## SPB 18:0;O2

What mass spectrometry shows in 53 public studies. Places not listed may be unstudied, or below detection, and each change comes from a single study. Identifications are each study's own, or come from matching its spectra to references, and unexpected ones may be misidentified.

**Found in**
- feces (Mus musculus) [8 studies]
- liver (Mus musculus) [8 studies]
- feces (Homo sapiens) [4 studies]
- blood serum (Mus musculus) [4 studies]
- jejunal contents (Bos taurus) [1 study]
- rumen fluid (Bos taurus) [1 study]
- HCT116 cells (Homo sapiens) [1 study]
- MDA-MB-231 cells (Homo sapiens) [1 study]
- blood plasma (Homo sapiens) [1 study]
- colorectal tumor (Homo sapiens) [1 study]
- NCI-H460 cells (Homo sapiens) [1 study]
- HEC-1-B cells (Homo sapiens) [1 study]
- 786-O xenograft tumor (Homo sapiens with Mus musculus) [1 study]
- cortical organoids (Homo sapiens) [1 study]
- breast milk (Homo sapiens) [1 study]
- gastric cancer cell lines (Homo sapiens) [1 study]
- SW1990 cells (Homo sapiens) [1 study]
- heart left ventricle (Mus musculus) [1 study]
- feces (Mus musculus with Rhizopus microsporus) [1 study]
- hepatocellular carcinoma (Mus musculus) [1 study]
- BV-2 cells (Mus musculus) [1 study]
- skin wound (Mus musculus) [1 study]
- blood plasma (Mus musculus) [1 study]
- heart (Mus musculus) [1 study]
- skin (Mus musculus) [1 study]
- colon contents (Mus musculus) [1 study]
- colon contents (Mus musculus with Toxoplasma gondii) [1 study]
- colonic contents (Mus musculus) [1 study]
- stomach (Mus musculus) [1 study]
- bone marrow-derived megakaryocytes (Mus musculus) [1 study]
- alveolar macrophages (Mus musculus) [1 study]
- skeletal muscle satellite cells (Ovis aries) [1 study]
- liver (Rattus norvegicus) [1 study]
- colon (Rattus norvegicus) [1 study]
- feces (Rattus norvegicus) [1 study]
- cecal contents (Rattus norvegicus) [1 study]
- blood plasma (Rattus norvegicus) [1 study]
- blood serum (Rattus norvegicus) [1 study]
- rhizosphere soil (microbial community with Solanum lycopersicum) [1 study]
- rhizosphere soil (microbial community with Solanum lycopersicum with Ralstonia solanacearum) [1 study]

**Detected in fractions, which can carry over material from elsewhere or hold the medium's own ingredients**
- cultured cells, culture medium (Saccharomyces cerevisiae) [1 study]

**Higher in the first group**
- megakaryocytes differentiated in culture with thrombopoietin from bone marrow cells of adult C57BL/6J mice; day 3 vs day 1 of megakaryocyte differentiation: 5.1-fold (n=3)
- megakaryocytes differentiated in culture with thrombopoietin from bone marrow cells of adult C57BL/6J mice; day 7 vs day 1 of megakaryocyte differentiation: 4.9-fold (n=3)
- left ventricular myocardium of male C57BL/6J mice; myocardial ischemia-reperfusion (infarct border zone) vs sham: 1.7-fold (n=8)

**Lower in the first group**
- human SW1990 pancreatic cancer cells; JTC801 (3.5 µM, 12 h) vs untreated: 2.8-fold (n=6)